**Metabolites in colonic feces of normotensive control mice, negative ion mode**

Colonic feces were taken from mice kept on a normal diet, which served as normotensive controls in a study of diet- and drug-induced hypertension. Metabolites were extracted in methanol–water and surveyed by reverse-phase liquid chromatography–mass spectrometry in negative ion mode. Identifications rest on database matching.

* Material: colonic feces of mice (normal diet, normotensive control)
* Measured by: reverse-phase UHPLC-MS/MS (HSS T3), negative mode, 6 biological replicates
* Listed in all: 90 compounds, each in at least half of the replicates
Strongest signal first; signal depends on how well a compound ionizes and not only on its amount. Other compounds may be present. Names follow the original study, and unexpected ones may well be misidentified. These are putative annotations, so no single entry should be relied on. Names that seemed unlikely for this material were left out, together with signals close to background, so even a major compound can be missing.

* LPE 16:0
* Murocholic acid
* Uridine
* Succinic acid
* Azelaic acid
* Guanosine
* LPE 18:0
* 3,7-Dihydroxy-12-oxocholanoic acid
* LPE 18:2
* LPE 18:1
* Dodecanedioic acid
* Xanthine
* 9,10-DiHOME
* N-Acetylneuraminic acid
* Deoxyguanosine
* myo-Inositol
* Suberic acid
* 9-HODE
* 4-Pyridoxic acid
* Deoxyinosine
* Sebacic acid
* Deoxyuridine
* Pantothenic acid
* Rhamnose
* Malic acid
* Adenosine
* Daidzein
* Glutamic acid
* Tyrosine
* Uric acid
* 2-Hydroxyisocaproic acid
* Dihydrocaffeic acid
* N-Acetylglutamic acid
* Phenylalanine
* Ile-Pro
* 3-Hydroxy-3-methylglutaric acid
* Xanthosine
* Nicotinic acid
* Genistein
* LPE 16:1
* Gly-Leu
* 2-Hydroxy-3-methylbutyric acid
* Glyceric acid
* Urobilin
* gamma-Glu-Leu
* 3-Hydroxybenzoic acid
* 3-Hydroxybutyric acid
* Deoxycholic acid
* Val-Leu
* Taurine
* Glutamine
* Guanine
* Riboflavin
* Asn-Ile
* 4-Hydroxycinnamic acid
* Xanthurenic acid
* Ile-Val
* Gly-Phe
* Aspartic acid
* Tryptophan
* 12,13-DiHOME
* Glycitein
* Val-Val
* Ser-Leu
* Hexadecanedioic acid
* Citrulline
* Indolelactic acid
* Lys-Ile
* Protocatechuic acid
* Thr-Pro
* Serine
* gamma-Glu-Tyr
* 3-Hydroxyanthranilic acid
* Ala-Ile
* Biotin
* Gly-Val
* 4-Hydroxyphenylacetic acid sulfate
* Citramalic acid
* Ala-Leu
* Asn-Phe
* gamma-Glu-Ala
* Ala-Val
* N-Acetyltyrosine
* N-Acetyltryptophan
* Gly-Tyr
* N6-Acetyllysine
* Malonic acid
* Butyric acid
* Ser-Val
* Lysine

Lysophosphatidylethanolamines, bile acids such as murocholic and 3,7-dihydroxy-12-oxocholanoic acid, nucleosides and medium-chain dicarboxylic acids are prominent. The isoflavones daidzein, genistein and glycitein most likely come from soy in the chow. Many short dipeptides are also detected, consistent with protein digestion in the gut.